SM 44:2;O2

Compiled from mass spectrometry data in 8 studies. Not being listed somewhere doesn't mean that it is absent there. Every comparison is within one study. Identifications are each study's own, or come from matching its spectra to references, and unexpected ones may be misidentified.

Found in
blood serum (Homo sapiens)	2 studies
Huh7 cells (Homo sapiens)	1 study
skeletal muscle (Homo sapiens)	1 study
tear fluid (Homo sapiens)	1 study
breast milk (Homo sapiens)	1 study
SH-SY5Y cells (Homo sapiens)	1 study
monocyte-derived macrophages (Homo sapiens with Mycobacterium tuberculosis)	1 study